## 2-Furoic acid

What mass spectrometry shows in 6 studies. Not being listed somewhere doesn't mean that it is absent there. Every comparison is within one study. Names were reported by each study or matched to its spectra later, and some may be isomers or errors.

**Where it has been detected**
feces (Homo sapiens): 2 studies
urine (Homo sapiens): 2 studies
blood plasma (Homo sapiens): 1 study
hepatocellular carcinoma (Mus musculus): 1 study